PE 38:1

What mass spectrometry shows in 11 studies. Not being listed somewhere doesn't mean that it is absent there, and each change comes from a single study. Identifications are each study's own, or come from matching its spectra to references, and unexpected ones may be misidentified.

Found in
- wing (Bombyx mori) [1 study]
- young adult (Caenorhabditis elegans) [1 study]
- foreskin fibroblasts (Homo sapiens) [1 study]
- heart left ventricle (Homo sapiens) [1 study]
- neuroblastoma PDX-derived organoid cells (Homo sapiens) [1 study]
- breast milk (Homo sapiens) [1 study]
- esophageal squamous cell carcinoma cells (Homo sapiens) [1 study]
- C2C12 cells (Mus musculus) [1 study]
- heart (Mus musculus) [1 study]
- alveolar macrophages (Mus musculus) [1 study]
- ovary (Mytilus edulis) [1 study]
- testis (Mytilus edulis) [1 study]

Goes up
- brown adipocyte-like differentiation (96 h) vs undifferentiated, wild type [mouse C2C12 cells]: 1.9× (n=3)

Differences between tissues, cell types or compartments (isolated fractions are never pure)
- ovary vs testis [Mytilus edulis]: 3.3× lower (n=43)